TG 55:1

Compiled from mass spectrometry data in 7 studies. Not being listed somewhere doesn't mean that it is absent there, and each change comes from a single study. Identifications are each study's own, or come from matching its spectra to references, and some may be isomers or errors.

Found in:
adult (Caenorhabditis elegans)  1 study
heart left ventricle (Homo sapiens)  1 study
breast milk (Homo sapiens)  1 study
blood plasma (Homo sapiens)  1 study
esophageal squamous cell carcinoma cells (Homo sapiens)  1 study
blood serum (Homo sapiens)  1 study
ovary (Mytilus edulis)  1 study
testis (Mytilus edulis)  1 study

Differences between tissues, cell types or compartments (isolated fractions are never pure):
Mytilus edulis | ovary vs testis | 3.5× higher (n=43)